Metabolite changes in wild-type Arabidopsis seedlings after 24 h of 200 mM NaCl

Wild-type (Col-0) Arabidopsis seedlings were grown for 10 days on sucrose-containing MS agar. They were then moved to sucrose-free half-strength MS agar with or without 200 mM NaCl for 24 hours. Whole seedlings were profiled by GC-MS after methoximation and silylation. High salt imposes both osmotic and ionic stress on the plant.

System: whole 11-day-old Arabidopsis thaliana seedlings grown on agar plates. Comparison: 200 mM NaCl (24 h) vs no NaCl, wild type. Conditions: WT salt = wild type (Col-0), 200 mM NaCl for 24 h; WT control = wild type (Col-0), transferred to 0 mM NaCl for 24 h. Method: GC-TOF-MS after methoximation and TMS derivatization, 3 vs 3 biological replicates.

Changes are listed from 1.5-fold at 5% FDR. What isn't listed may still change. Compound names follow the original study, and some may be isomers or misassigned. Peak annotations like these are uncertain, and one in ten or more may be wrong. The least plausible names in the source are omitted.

Of 82 compounds compared, 12 were higher and 11 lower in “WT salt” than in “WT control”.

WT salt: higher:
Serine: 5.5-fold, 3/3 agree, q=0.0001; Glycerol 3-phosphate: 5.5-fold, 3/3 agree, q=0.006; Leucine: 2.8-fold, 3/3 agree, q=0.0007; Sucrose: 2.1-fold, 3/3 agree, q=0.009; Isoleucine: 2.1-fold, 3/3 agree, q=0.001; Valine: 1.7-fold, 3/3 agree, q=0.01; beta-Alanine: 1.7-fold, 3/3 agree, q=0.03; Alanine: 1.6-fold, 3/3 agree, q=0.03; Glutamic acid: 1.6-fold, 3/3 agree, q=0.007.
Threonine: 1.6-fold, 3/3 agree, q=0.007; Tyrosine: 1.5-fold, 3/3 agree, q=0.006; Histidine: 1.5-fold, 3/3 agree, q=0.008.

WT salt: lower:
Suberic acid: 12-fold, 3/3 agree, q=0.006; Fructose: 11-fold, 3/3 agree, q=0.001; Arabinose: 7.6-fold, 3/3 agree, q=0.004; Fumaric acid: 3.9-fold, 3/3 agree, q=0.004; Glucose: 3.8-fold, 3/3 agree, q=0.001; Glyceric acid: 3.6-fold, 3/3 agree, q=0.0009; Spermidine: 2-fold, 3/3 agree, q=0.03; cis-Sinapic acid: 1.8-fold, 3/3 agree, q=0.008; Galactinol: 1.6-fold, 3/3 agree, q=0.02; cis-Caffeic acid: 1.6-fold, 3/3 agree, q=0.009; Trehalose: 1.5-fold, 3/3 agree, q=0.05.

Under salt, serine and glycerol 3-phosphate rise, along with several amino acids including the branched-chain leucine, isoleucine and valine. Free glucose and fructose fall, as do fumaric and glyceric acid.